# Diacylglycerols on the abdominal cuticle surface of adult male Drosophila melanogaster imaged by cryo-OrbiSIMS

Six-day-old male fruit flies were imaged directly on the abdominal cuticle using OrbiSIMS. This technique sputters molecules from a surface with an ion beam and measures their masses at high resolution in an Orbitrap. Here the sample was kept frozen during analysis, which reduces fragmentation of fragile lipids and retains molecules that would otherwise evaporate under vacuum.

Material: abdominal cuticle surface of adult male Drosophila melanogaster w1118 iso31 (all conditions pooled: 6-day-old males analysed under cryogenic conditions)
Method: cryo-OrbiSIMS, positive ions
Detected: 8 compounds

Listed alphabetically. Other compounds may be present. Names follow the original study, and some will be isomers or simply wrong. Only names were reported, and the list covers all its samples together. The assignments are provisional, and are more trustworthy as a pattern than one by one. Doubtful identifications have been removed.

DG 26:0
DG 28:0
DG 28:1
DG 30:0
DG 30:1
DG 32:1
DG 32:2
DG 36:1

All these assignments are diacylglycerols with short to medium total acyl chain length, mostly between 26 and 32 carbons. Names were assigned by exact mass and checked against LC-MS/MS or GC-MS where possible. In secondary ion mass spectrometry, ions with diacylglycerol-like masses can also arise from fragmentation of triacylglycerols.